Membrane lipids of cultured Hu sheep skeletal muscle satellite cells before insulin induction (negative-mode LC-MS)

Skeletal muscle satellite cells were isolated from the longissimus dorsi muscle of 1-day-old Hu sheep and grown in culture. They are muscle stem cells that can form muscle fibres and, under some conditions, fat cells. These cells were sampled before any adipogenic induction and profiled by untargeted reversed-phase lipidomics in negative ion mode.

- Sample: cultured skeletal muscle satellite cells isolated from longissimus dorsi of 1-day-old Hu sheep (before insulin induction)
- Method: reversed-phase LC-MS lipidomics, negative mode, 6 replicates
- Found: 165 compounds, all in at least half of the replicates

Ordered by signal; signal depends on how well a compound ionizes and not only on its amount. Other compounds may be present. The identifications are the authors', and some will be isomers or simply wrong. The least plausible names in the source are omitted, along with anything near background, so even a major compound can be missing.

- PC 16:0_16:1
- PC 16:0_18:1
- PI 18:0_20:4
- PC 16:1_18:1
- PC 16:0_16:0
- PC 18:1_18:1
- PC 18:0_18:1
- PE 18:0_20:4
- SM 42:2;O2
- PC 14:0_16:0
- PC 16:0_22:5
- PC 16:0_18:0
- PE 18:0_22:5
- PS 18:0_18:1
- PE 18:1_18:1
- PS 18:0_22:5
- PC 18:1_18:2
- Cer 18:1;O2/24:1
- PE O-18:1_22:6
- PE 18:0_22:6
- SM 42:1;O2
- PE P-16:0/20:4
- PC 16:0_20:4
- PC 16:0_22:6
- Cer 18:1;O2/16:0
- PE O-36:5
- PE 18:1_22:6
- PE P-18:1/22:4
- PC 16:0_20:3
- PE 18:0_22:4
- PS 18:0_22:6
- PE 18:1_22:5
- PE O-18:1_22:4
- PC 18:0_20:4
- PC 14:0_16:1
- PI 16:0_20:4
- PE 16:0_18:1
- PE O-16:1/22:4
- SM 34:2;O2
- HexCer 18:1;O2/24:1
- SM 34:0;O2
- Cer 18:1;O2/24:0
- PS 18:1_18:1
- GM3 34:1;O2
- PI 18:0_22:5
- PG 18:0_18:1
- SM 40:1;O2
- PE 18:0_20:3
- PC 18:0_22:6
- PC O-16:0/16:0
- PE 16:0_22:6
- PS 16:0_18:1
- PI 18:1_18:1
- PI 18:1_22:5
- PG 16:0_18:1
- PS 18:0_20:4
- HexCer 18:1;O2/24:0
- Cer 18:1;O2/22:0
- PI 18:0_20:3
- PE O-38:6
- PI 18:0_22:4
- PS 18:0_20:3
- PE 16:1_18:1
- LPC 18:1
- PE 18:1_18:2
- PC O-16:0_20:4
- PE P-16:0/22:6
- LPE 18:0
- LPC 16:0
- SM 32:1;O2
- PI 18:0_22:6
- PE 16:0_20:4
- SM 36:1;O2
- GM3 d42:2
- PE P-18:1/18:1
- PS 16:0_18:0
- Cer 18:1;O2/18:0
- Hex2Cer 42:2;O2
- SM 41:2;O2
- PE O-16:0_22:5
- PE O-16:0_22:4
- PE O-18:0_22:5
- PG 18:1_18:1
- LPC 18:0
- PE O-18:1_18:1
- PC 18:0_22:4
- Cer 18:0;O2/16:0
- PS 18:1_22:5
- LPE 18:1
- SM 41:1;O2
- HexCer 34:1;O2
- PI 18:1_18:2
- PE P-18:0/22:5
- CL 18:1_18:1_18:1_18:2
- PI 18:0_18:1
- LPE 20:4
- PE O-18:0_22:4
- LPE 22:6
- FA 22:6
- PE O-34:1
- PE 16:0_16:1
- PC P-16:0/20:4
- CL 16:1_18:1_18:1_18:1
- CL 18:1_18:1_18:1_18:1
- Hex2Cer 42:1;O2
- LPE O-18:1
- LPE 22:5
- LPI 20:4
- GM3 d40:1
- SM 36:2;O2
- LPE O-16:1
- PC 18:0_20:3
- SM 40:2;O2
- LPC 20:4
- Cer 18:1;O2/14:0
- PS 38:5
- PE 16:0_22:4
- PE O-36:2
- PI 16:1_18:0
- CL 16:1_18:1_18:1_18:2
- CL 18:1_18:1_18:2_18:2
- FA 20:4
- PS 18:1_22:6
- Cer 18:1;O2/20:0
- PE 16:0_16:0
- LPI 18:0
- LPC 16:1
- SM 38:1;O2
- LPE 22:4
- LPC 22:5
- GM3 d36:1
- FA 22:5
- LPC 22:6
- CL 16:0_18:1_18:1_18:1
- PI 16:0_20:3
- SM 40:0;O2
- PS 16:1_18:0
- LPE 16:0
- LPC O-18:1
- PS 18:1_18:2
- Hex2Cer 34:1;O2
- PI 18:1_22:6
- LPC 18:2
- LPG 18:1
- CL 16:0_16:1_18:1_18:1
- PE O-36:1
- LPC O-16:0
- CL 16:1_18:1_18:2_18:2
- CL 18:1_18:2_18:2_18:2
- LPC 14:0
- LPC 20:3
- LPS 18:0
- LPI 18:1
- LPC 17:0
- LPS 18:1
- CL 16:0_16:0_18:1_18:1
- PS 38:6
- LPE 20:3
- LPC O-18:0
- CL 72:8
- LPE 17:0
- LPE 18:2
- LPE 16:1
- PA 18:0_18:1
- PI 18:0_20:2

Phosphatidylcholines carrying palmitate, palmitoleate and oleate lead the list, with PI 18:0_20:4 as the main inositol lipid and arachidonate- and docosapentaenoate-containing PE close behind. Ether-linked and plasmalogen PE, sphingomyelins, ceramides, gangliosides such as GM3, and mitochondrial cardiolipins are also detected, as expected for a whole-cell lipid extract. The six replicates are separate culture flasks of satellite cells, not cells from six separate animals.